**Fecal short-chain fatty acids in mice after vancomycin compared with saline**

Female C57BL/6J mice were given vancomycin (100 mg/kg subcutaneously twice a day) or saline for five days. Feces were collected at day 7, after a 36-hour washout, and short-chain fatty acids were measured by targeted LC-MS. Vancomycin is a glycopeptide that kills Gram-positive bacteria, including many Firmicutes that ferment fibre to butyrate.

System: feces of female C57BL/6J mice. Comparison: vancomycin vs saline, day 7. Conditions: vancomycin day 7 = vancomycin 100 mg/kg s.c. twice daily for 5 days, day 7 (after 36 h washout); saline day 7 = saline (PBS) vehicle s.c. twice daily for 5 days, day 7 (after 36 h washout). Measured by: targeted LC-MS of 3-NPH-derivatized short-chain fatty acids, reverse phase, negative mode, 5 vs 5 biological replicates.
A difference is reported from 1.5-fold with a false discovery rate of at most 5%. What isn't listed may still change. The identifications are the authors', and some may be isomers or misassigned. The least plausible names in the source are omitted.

Of 7 compounds tested, none was higher and 7 lower in “vancomycin day 7” than in “saline day 7”.

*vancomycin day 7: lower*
• Butyric acid: 3400x, 5/5 agree
• Valeric acid: 650x, 5/5 agree
• Isovaleric acid: 300x, 4/4 agree
• Acetic acid: 290x, 5/5 agree
• Propionic acid: 280x, 5/5 agree
• Isobutyric acid: 140x, 5/5 agree
• 2-Methylbutyric acid: 130x, 4/4 agree

Every short-chain fatty acid measured was lower after vancomycin, and butyrate dropped the most, in line with loss of Gram-positive fermenters. Many treated samples were near the detection limit, so the exact sizes of the largest fold changes are imprecise.